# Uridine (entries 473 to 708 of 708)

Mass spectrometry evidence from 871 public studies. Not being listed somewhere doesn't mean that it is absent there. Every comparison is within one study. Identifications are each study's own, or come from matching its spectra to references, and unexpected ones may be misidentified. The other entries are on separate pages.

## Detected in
- leaf (Solanum tuberosum with Phytophthora infestans): 1 study
- seed (Sorghum bicolor): 1 study
- biofilm (Staphylococcus aureus): 1 study
- cultured cells (Streptococcus pyogenes): 1 study
- cultured cells (Streptomyces clavuligerus): 1 study
- cultured cells (Streptomyces coelicolor): 1 study
- cultured cells (Streptomyces virginiae): 1 study
- embryo (Strongylocentrotus purpuratus): 1 study
- oocytes (Sus scrofa): 1 study
- blood plasma (Sus scrofa): 1 study
- Sertoli cells (Sus scrofa): 1 study
- cervix (Sus scrofa): 1 study
- endometrium (Sus scrofa): 1 study
- colon contents (Sus scrofa): 1 study
- jejunum (Sus scrofa): 1 study
- placenta (Sus scrofa): 1 study
- liver (Sus scrofa): 1 study
- longissimus dorsi muscle (Sus scrofa): 1 study
- jejunal contents (Sus scrofa): 1 study
- IPEC-J2 cells (Sus scrofa with Porcine epidemic diarrhea virus): 1 study
- IPEC-J2 cells (Sus scrofa with Rotavirus A): 1 study
- IPEC-J2 cells (Sus scrofa with Rotavirus A with Porcine epidemic diarrhea virus): 1 study
- cultured cells (Synechococcus sp.): 1 study
- feces (Taeniopygia guttata): 1 study
- pupa (Telenomus remus): 1 study
- cultured cells (Tetraselmis chuii): 1 study
- larva (Thitarodes xiaojinensis with Ophiocordyceps sinensis): 1 study
- feces (Trachemys scripta elegans): 1 study
- fruiting body (Tremella fuciformis): 1 study
- cultured cells (Trichosporon asahii): 1 study
- grain flour (Triticum aestivum): 1 study
- anther (Triticum aestivum with Fusarium graminearum): 1 study
- grain (Triticum aestivum): 1 study
- bloodstream form (Trypanosoma brucei): 1 study
- bark (Ulmus parvifolia): 1 study
- seed (Ulmus parvifolia): 1 study
- seed (Vicia faba): 1 study
- flower (Vitex negundo): 1 study
- stem (Vitex negundo): 1 study
- leaf (Vitex negundo): 1 study
- cane (Vitis vinifera): 1 study
- leaf (Withania somnifera): 1 study
- cultured cells (Yarrowia lipolytica): 1 study
- leaf (Zea mays): 1 study
- rhizosphere soil (microbial community with Toona sinensis): 1 study
- rhizosphere soil (microbial community with Vernicia fordii): 1 study
- rhizosphere soil (microbial community with Cornus wilsoniana): 1 study
- rhizosphere soil (microbial community): 1 study
- salt marsh sediment (microbial community): 1 study
- compost (microbial community): 1 study
- aerobic granular sludge (microbial community): 1 study
- soil (microbial community with Glycine max): 1 study
- hindgut (microbial community with Apis mellifera): 1 study
- rhizosphere soil (microbial community with Solanum lycopersicum): 1 study
- rhizosphere soil (microbial community with Solanum lycopersicum with Ralstonia solanacearum): 1 study
- rhizosphere soil (microbial community with Zea mays): 1 study
- anaerobic microcosm (microbial community): 1 study
- plastisphere (microbial community): 1 study
- rhizosphere soil (microbial community with Carthamus tinctorius): 1 study
- agricultural soil (microbial community): 1 study
- compost (microbial community with Agaricus bisporus): 1 study
- rhizosphere (microbial community with Nicotiana tabacum): 1 study
- fermented soybean (microbial community with Glycine max): 1 study
- fermented vegetable (microbial community with Brassica napus with Allium chrysanthum): 1 study
- supragingival dental plaque (microbial community with Homo sapiens): 1 study
- stinky tofu brine (microbial community with Glycine max): 1 study
- rhizosphere soil (microbial community with Glycine max): 1 study

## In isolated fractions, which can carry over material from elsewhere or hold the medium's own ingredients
- cultured cells, culture medium (Saccharomyces cerevisiae): 2 studies
- cultured cells, culture medium (Akkermansia muciniphila): 1 study
- cultured cells, extracellular vesicles (Alicyclobacillus acidoterrestris): 1 study
- root exudate, root exudates (Arabidopsis thaliana): 1 study
- cell suspension culture, soluble fraction (Arabidopsis thaliana): 1 study
- leaf surface, surface wash (Arabidopsis thaliana): 1 study
- cultured cells, extracellular vesicles (Bacillus subtilis): 1 study
- cultured cells, culture medium (Bacillus subtilis): 1 study
- root apoplastic fluid, culture medium (Brassica rapa with Pseudomonas sp.): 1 study
- duodenum, mucus (Camelus bactrianus): 1 study
- jejunum, mucus (Camelus bactrianus): 1 study
- ileum, mucus (Camelus bactrianus): 1 study
- cultured cells, culture medium (Enterococcus faecalis): 1 study
- cultured cells, culture medium (Enterococcus faecium): 1 study
- leaf, nanovesicles (Eruca vesicaria subsp. sativa): 1 study
- urine, extracellular vesicles (Homo sapiens): 1 study
- glioblastoma stem cells, culture medium (Homo sapiens): 1 study
- glioblastoma stem cells, culture medium (Homo sapiens with Rattus norvegicus): 1 study
- skin-derived precursor-derived hepatic cells, culture medium (Homo sapiens): 1 study
- Caco-2 cells, culture medium (Homo sapiens): 1 study
- red blood cells, erythrocytes (Homo sapiens): 1 study
- hepatocytes, culture medium (Homo sapiens): 1 study
- cultured cells, culture medium (Lacticaseibacillus rhamnosus): 1 study
- cultured cells, culture medium (Lactobacillus fermentum): 1 study
- leaf surface, surface exudates (Lactuca sativa with Escherichia coli): 1 study
- cultured cells, culture medium (Limosilactobacillus fermentum): 1 study
- cultured cells, culture medium (Microcystis aeruginosa): 1 study
- MSIE cells, culture medium (Mus musculus): 1 study
- adipocytes differentiated from stromal vascular cells, culture medium (Mus musculus): 1 study
- root, root exudates (Musa acuminata): 1 study
- cultured cells, culture medium (Myxococcus xanthus): 1 study
- cultured cells, culture medium (Providencia stuartii): 1 study
- root, root exudate (Prunus persica): 1 study
- cultured cells, culture medium (Pseudarthrobacter oxydans): 1 study
- brain organoids, culture medium (Rattus norvegicus): 1 study
- cultured cells, culture medium (Rhizopus microsporus): 1 study
- cultured cells, culture medium (Saccharomyces cerevisiae with Weissella confusa): 1 study
- cultured cells, extracellular vesicles (Shewanella oneidensis): 1 study
- cultured cells, culture medium (Staphylococcus aureus): 1 study
- cultured cells, culture medium (Streptomyces sp. HU2014): 1 study
- cultured cells, culture medium (Weissella confusa): 1 study
- seawater, dissolved fraction (microbial community): 1 study
- biological soil crust, soil water (microbial community): 1 study
- coral reef seawater, dissolved organic matter (microbial community): 1 study

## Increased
- 10 mM lactic acid vs control medium (12 days) — human T cells expanded in culture from peripheral blood mononuclear cells after anti-CD3/CD28 activation — 2.6-fold (n=4)
- stationary phase vs exponential phase, axenic amastigotes — axenic amastigotes of Leishmania lainsoni EGFP clone — 2.1-fold (n=4)
- outdoor ambient vs phytotron natural long day at 18 °C — ripe berries of blackcurrant (Ribes nigrum cv. Narve Viking) — 1.6-fold (n=4)
- adenine-induced chronic kidney disease (0.2% adenine diet, 6 weeks) vs normal diet — blood plasma of adult female C57BL/6 mice — 2.6-fold (n=6)
- spontaneously hypertensive rats vs Wistar-Kyoto rats — blood plasma of 40-week-old rats — 1.6-fold (n=6)
- surgically induced knee osteoarthritis vs normal control — blood plasma of female Sprague Dawley rats — 1.5-fold (n=6)
- experimental NEC vs healthy control — blood serum of 13-day-old neonatal mice — 1.6-fold (n=4)
- diabetic kidney disease vs controls — fasting blood serum from adults — 7.8-fold (n=8)
- lactating cows vs heifers, both under normal conditions — blood serum of Holstein dairy cattle — 2.1-fold (n=6)
- S-MGB-234 (0.8 µM, 8 h) vs DMSO vehicle — cultured bloodstream-form Trypanosoma brucei brucei Lister 427 — 2.3-fold (n=4)
- 200 µM resveratrol (4 h) vs untreated — myotubes differentiated in culture from mouse C2C12 myoblasts — 2.7-fold (n=3)
- 48 h activation vs naive (0 h) — splenic CD8+ T cells from 8-week-old C57BL/6J mice, cultured in vitro — 2.5-fold (n=3)
- DSS-induced colitis vs healthy control — colon tissue of male C57BL/6 mice — 4.3-fold (n=6)
- tmRNA (ssrA) deletion vs wild type — Aeromonas veronii C4 cells — 2.4-fold (n=6)
- saline-alkali stress (pH 8.5, 0.5% NaCl) vs normal medium — colonies of Bacillus siamensis BT-9-1 grown on YM agar — 2.7-fold (n=3)
- phage-resistant mutant WRP vs wild type — enterotoxigenic Escherichia coli (ETEC) cells grown 18 h in LB medium — 2.5-fold (n=6)
- 1 mM L-asparagine vs unsupplemented, both ASN2 deletion — Candida glabrata cells cultured in DMEM for 3 h — 1.9-fold (n=6)
- confrontation culture with fungal pathogen vs KH13 grown alone — mycelium of Streptomyces strain KH13 (Streptomyces virginiae) scraped from CPDA plates — 2.1-fold (n=3)
- phosphorus stress vs nutrient replete — cultured cells of the coccolithophore Gephyrocapsa oceanica RCC1303 — 2.7-fold (n=3)
- nitrogen stress vs nutrient replete — cultured cells of the haptophyte Prymnesium (Chrysochromulina) polylepis CCMP1757 — 2.2-fold (n=3)
- spxB mutant vs wild type — Streptococcus pneumoniae D39 cells grown in chemically defined medium — 1.8-fold (n=6)
- strain CB-A vs CB-D, complex medium at 21 h — cultured cells of Sulfitobacter sp. lysogens (marine Roseobacter bacteria) — 1.6-fold (n=3)
- fluconazole-resistant vs fluconazole-sensitive strain, both untreated — Trichosporon asahii yeast cells cultured in YPD medium — 2.1-fold (n=6)
- UV-B for 2 h vs control light at 2 h — Mesotaenium endlicherianum SAG 12.97 cells grown on solid medium — 3.2-fold (n=3)
- UV-B for 3 h vs control light at 3 h — Mesotaenium endlicherianum SAG 12.97 cells grown on solid medium — 2.2-fold (n=3)
- 3 h UV-B vs control light, at 4 h — Mesotaenium endlicherianum SAG 12.97 cells grown on solid medium — 2.3-fold (n=3)
- 3 h UV-B vs control light, at 5 h — Mesotaenium endlicherianum SAG 12.97 cells grown on solid medium — 2.6-fold (n=3)
- 3 h UV-B vs control light, at 6 h — Mesotaenium endlicherianum SAG 12.97 cells grown on solid medium — 2-fold (n=3)
- definitive endoderm vs pluripotent stem cells, wild type — definitive endoderm cells differentiated from human pluripotent stem cells vs human pluripotent stem cells — 3.4-fold (n=8)
- 22-24 h vs 4-6 h after laying, dsGFP control embryos — embryos laid by blood-fed Anopheles gambiae females — 6.4-fold (n=3)
- 36-38 h vs 4-6 h after laying, dsGFP control embryos — embryos laid by blood-fed Anopheles gambiae females — 22-fold (n=3)
- 0.2 µM DZNep (4 days) vs DMSO — human erythroblasts differentiated in culture from cord blood CD34+ cells — 2.2-fold (n=3)
- Fu brick tea polysaccharides vs untreated, both with DSS-induced colitis — feces of C57BL/6J mice — 3-fold (n=5)
- after weaning vs before weaning — rectal feces of Hu sheep lambs — 8.7-fold (n=13)
- azithromycin exposure vs no antibiotic — feces of male C57BL/6J mice — 4.6-fold (n=10)
- cefaclor exposure vs no antibiotic — feces of male C57BL/6J mice — 3.2-fold (n=10)
- Hypsizygus marmoreus vs none, both on a high-fat diet — feces of mice — 2.5-fold (n=5)
- antibiotic treatment vs untreated — feces of female C57BL/6J mice — 2-fold (n=8)
- Streptococcus pneumoniae hindbrain infection (24 h) vs mock injection — whole zebrafish (Danio rerio) larvae at 3 dpf — 1.8-fold (n=12)
- Btg2 knockout vs wild type, both after hepatic ischemia-reperfusion — liver of mice after hepatic ischemia-reperfusion — 1.6-fold (n=5)
- tetracycline vs saline — liver of male ICR mice — 1.8-fold (n=7)
- 6 months vs 0 months of storage at 2 °C, cultivar Yanshanzaofeng — kernels of Chinese chestnut (Castanea mollissima) nuts stored at 2 °C — 3.2-fold (n=3)
- GABA during elicitation vs no GABA, both M1-polarized for 12 h — thioglycolate-elicited peritoneal macrophages of mice, adherence-purified in culture — 2.8-fold (n=6)
- 58 h vs 10 h fasting — red blood cells separated from blood of healthy young human volunteers — 1.9-fold (n=4)
- Ralstonia solanacearum inoculated vs uninoculated, both at 25 °C — rhizosphere soil of tomato (Solanum lycopersicum) plants — 2.1-fold (n=6)
- Ralstonia solanacearum inoculated vs uninoculated, both at 35 °C — rhizosphere soil of tomato (Solanum lycopersicum) plants — 1.6-fold (n=6)
- tobacco–safflower rotation at Longpan vs soybean–safflower rotation at Chenghai — rhizosphere soil of flowering safflower (Carthamus tinctorius) in field plots in Yunnan — 1.9-fold (n=6)
- apple orchard intercropping at Lijiang vs soybean–safflower rotation at Chenghai — rhizosphere soil of flowering safflower (Carthamus tinctorius) in field plots in Yunnan — 2.9-fold (n=6)
- 200 mM NaCl vs water (1 day) — roots of Cucurbita pepo cv. Xinhu 105 seedlings — 1.8-fold (n=3)
- salt stress then 3-day recovery vs no salt — roots of hydroponically grown peanut (Arachis hypogaea cv. Luhua 14) seedlings — quantified only in salt recovery (n=4)
- aaNAT1 RNAi vs GUS dsRNA control — salivary glands of Aedes aegypti mosquitoes — 1.6-fold (n=3)
- 27 h vs 15 h imbibition, Col seeds — non-dormant imbibed seeds of Arabidopsis thaliana — 2-fold (n=3)
- germ cell-specific Cpt1b knockout vs control — spermatozoa from the cauda epididymis of 8-week-old male mice — 2.9-fold (n=10)

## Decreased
- 10 µM cadmium chloride (48 h) vs untreated — human adipocytes differentiated in vitro from adipose-derived mesenchymal stem cells — 1.9-fold (n=6)
- forskolin (1 µM, days 5–6 of differentiation) vs untreated — serum-free medium conditioned for 24 h on white adipocytes differentiated in culture from adipose stromal vascular cells of C57BL/6J mice — 1.5-fold (n=3)
- 18-month-old vs 2-month-old — knee articular cartilage of wild-type male mice — 2.1-fold (n=6)
- rheumatoid arthritis responding to TNF inhibitors vs healthy — blood plasma of adults — 2.2-fold (n=10)
- 50 g whey protein vs water drink, 120 min after drinking — blood plasma of overweight women with prediabetes — 3.7-fold (n=23)
- constant light vs normal light, both on a Western diet — portal vein serum of mice with western diet-induced MASH — 3.2-fold (n=6)
- podophyllotoxin (20 mg/kg/day) vs control — serum of Sprague-Dawley rats — 7.7-fold (n=7)
- critical vs asymptomatic COVID-19 — serum of adult COVID-19 patients without major comorbidities — 1.9-fold (n=5)
- fatal vs asymptomatic COVID-19 — serum of adult COVID-19 patients without major comorbidities — 1.9-fold (n=16)
- liver cirrhosis vs healthy — human blood serum — 1.5-fold (n=26)
- IFN-γ (overnight) vs unstimulated — bone marrow-derived macrophages from male C57BL/6 mice, differentiated with L929-conditioned medium — 9.5-fold (n=4)
- IFN-γ priming vs none, both LPS-stimulated — bone marrow-derived macrophages from male C57BL/6 mice, differentiated with L929-conditioned medium — 5.7-fold (n=4)
- middle cerebral artery occlusion stroke vs sham surgery — brain of rats — 2.2-fold (n=6)
- ASN2 deletion vs wild type — Candida glabrata cells cultured in DMEM for 3 h — 1.9-fold (n=6)
- 15 ppt vs 1 ppt salinity, both with 100 µg/L norfloxacin — cells of the halotolerant microalga Chlorella sp. AMC-2 grown in synthetic aquaculture wastewater with 100 µg/L norfloxacin — 4.2-fold (n=3)
- Sphingomonas paucimobilis-conditioned vs uninoculated LB medium — LB broth culture supernatant for Sphingomonas paucimobilis — 21-fold (n=3)
- nitrogen stress vs nutrient replete — cultured cells of the raphidophyte Heterosigma akashiwo CCMP2393 — 2-fold (n=3)
- pooled human serum vs RPMI 1640 medium — cells of Streptococcus pyogenes strain HKU419 (M1T1) — 4.4-fold (n=6)
- pooled human serum vs RPMI 1640 medium — cells of Streptococcus pyogenes strain 5448 (M1T1) — 3.2-fold (n=6)
- pooled human serum vs RPMI 1640 medium — cells of Streptococcus pyogenes strain SP444 (M4) — 1.8-fold (n=6)
- pooled human serum vs RPMI 1640 medium — cells of Streptococcus pyogenes strain PS003 (M77) — 2.6-fold (n=6)
- tylosin-selected macrolide-resistant strain vs sensitive parent strain — Streptococcus suis ATCC 700794 cells grown in Todd-Hewitt broth to exponential phase — 2-fold (n=6)
- E. coli-conditioned vs fresh DMEM/F12 medium — DMEM/F12 culture medium — 350-fold (n=5)
- elevated temperature vs ambient, superior spikelets at 30 days after flowering — dehulled developing grains from superior spikelets of field-grown rice — 1.7-fold (n=6)
- 90 vs 30 days after pollination — embryos of developing Juglans mandshurica fruit — 2-fold (n=3)
- Pkm2 knockout (4-hydroxytamoxifen-induced Cre-ER) vs wild type — immortalized mouse embryonic fibroblasts (Pkm2 floxed, Cre-ER) — 1.7-fold (n=4)
- DSS-induced colitis vs control — feces of C57BL/6J mice — 4.9-fold (n=5)
- high-fat diet vs control diet — feces of mice — 4.8-fold (n=3)
- bacterial colonization vs germ-free, at 9 weeks — feces of gnotobiotic C57BL/6J mice — 8.2-fold (n=4)
- bacteria plus yeast colonization vs germ-free, at 9 weeks — feces of gnotobiotic C57BL/6J mice — 8.1-fold (n=4)
- antibiotic cocktail (3 days) vs untreated — faeces of 8-week-old male C57BL/6 mice — 1.7-fold (n=38)
- wild vs captive red deer — feces of Gansu red deer (Cervus elaphus kansuensis) — 8.3-fold (n=6)
- synbiotic-supplemented vs standard amino acid formula for 6 months, infants who outgrew the allergy — feces of infants with IgE-mediated cow's milk allergy — 5.6-fold (n=10)
- fermentation day 5 vs day 0 — Huang Suan fermented vegetable made from young rapeseed pods and Allium chrysanthum — 2.5-fold (n=3)
- fermentation day 10 vs day 0 — Huang Suan fermented vegetable made from young rapeseed pods and Allium chrysanthum — 3-fold (n=3)
- fermentation day 15 vs day 0 — Huang Suan fermented vegetable made from young rapeseed pods and Allium chrysanthum — 1.9-fold (n=3)
- fermentation day 20 vs day 0 — Huang Suan fermented vegetable made from young rapeseed pods and Allium chrysanthum — 1.6-fold (n=3)
- nor mutant vs wild type, 54 days post-anthesis — fruit of Solanum lycopersicum cv. Ailsa Craig plants — 2.7-fold (n=3)
- black rice varieties vs brown rice varieties — mature unmilled grains of Asian rice (Oryza sativa) varieties — 2.2-fold (n=4)
- red rice varieties vs brown rice varieties — mature unmilled grains of Asian rice (Oryza sativa) varieties — 2-fold (n=4)
- fumin mutant vs iso31 control — heads of mixed-sex adult Drosophila melanogaster on the iso31 background — 1.6-fold (n=5)
- chronic unpredictable mild stress (4 weeks) vs unstressed control — hippocampus of male C57BL/6J mice — 2.2-fold (n=6)
- IDH1 overexpression vs empty vector — human nasopharyngeal carcinoma HONE-1 cells — 1.6-fold (n=6)
- high-fat diet vs control diet — intestinal contents of largemouth bass (Micropterus salmoides) — 2.6-fold (n=6)
- early supplementary milk replacer vs sow's milk only — jejunal contents of 21-day-old Bamei suckling piglets — 2.1-fold (n=17)
- unilateral ischemia-reperfusion vs sham surgery (day 10) — kidney of adult male C57BL/6 mice — 3.8-fold (n=4)
- L4 larvae (from dolphin) vs L3 larvae (from hake) — whole larvae of the parasitic nematode Anisakis simplex — 27-fold (n=4)
- after vs before solid-state fermentation with Aspergillus cristatus — Epimedium brevicornu leaf material for solid-state fermentation — 4.1-fold (n=3)
- high altitude (4250 m) vs low altitude (2960 m) population — liver of adult male wild toad-headed lizards (Phrynocephalus vlangalii) — 1.5-fold (n=10)
- LPS-induced acute lung injury vs PBS — lung tissue of mice — 1.7-fold (n=10)
- yogurt (fermented) vs non-fermented milk — lyophilized dairy products made from cow's milk — 21-fold (n=5)
- 2 mM butyrate (2 days) vs untreated — immortalized mouse small intestinal epithelial (MSIE) cells — 1.8-fold (n=4)
- 2 mM butyrate (2 days) vs untreated — culture medium (<3 kDa fraction) of immortalized mouse small intestinal epithelial (MSIE) cells — 1.6-fold (n=4)
- TGFβ1 (10 ng/mL, 24 h) vs vehicle, both with control siRNA — rat NRK-49F kidney interstitial fibroblast cells — 2.7-fold (n=3)
- KMT9α siRNA knockdown vs control siRNA (72 h) — human PC-3M prostate cancer cells — 2.1-fold (n=6)
- embryonic day 19.5 vs 15.5 — placenta of mouse embryos in late gestation — 1.6-fold (n=6)
- oligomycin (1 µM overnight) vs untreated, BCR knockout — human Ramos Burkitt lymphoma cells — 1.7-fold (n=4)
- LPS (1 µg/ml, 24 h) vs vehicle — mouse RAW 264.7 macrophage cells — 2.5-fold (n=7)
- 5 d rewatering after drought vs drought, cultivar WL168 — roots of alfalfa (Medicago sativa) seedlings — 9.2-fold (n=6)
- lactating cows vs growing heifers, normal period — rumen fluid of lactating Holstein cows vs rumen fluid of Holstein growing heifers — 5.5-fold (n=6)
- 45 vs 30 days after anthesis, grain cultivar QiDou No.2 — developing seeds of Vicia faba — 3.9-fold (n=6)
- 45 vs 30 days after anthesis, vegetable cultivar TongCanXian No.7 — developing seeds of Vicia faba — 9-fold (n=6)
- 14 vs 7 days after flowering, cv. 9311 — developing grains of Oryza sativa indica cv. 9311 — 1.6-fold (n=4)
- 14 vs 7 days after flowering, cv. Qingfengai — developing grains of Oryza sativa indica cv. Qingfengai — 3.1-fold (n=4)
- fruiting vs vegetative stage (stem) — stems of Peucedanum praeruptorum plants — 6.5-fold (n=3)
- 15 days vs 0 days of fermentation — Changsha stinky tofu fermentation brine — 2.3-fold (n=6)
- 45 days vs 0 days of fermentation — Changsha stinky tofu fermentation brine — 1.6-fold (n=6)
- beinaglutide vs vehicle (7 weeks), both on a high-fat diet — abdominal subcutaneous adipose tissue of C57BL/6J mice — 1.8-fold (n=6)
- 120 d storage at 12 °C vs at harvest — taproots of greenhouse-grown sugarbeet (Beta vulgaris) plants — 1.9-fold (n=6)

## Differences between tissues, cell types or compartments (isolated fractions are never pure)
- glandular trichomes vs leaves, S. habrochaites LA1777 — Solanum habrochaites — 2.2-fold higher (n=3)
- root vs leaf, vegetative stage — Peucedanum praeruptorum — 3.4-fold higher (n=3)
- stem vs leaf, vegetative stage — Peucedanum praeruptorum — 4.3-fold higher (n=3)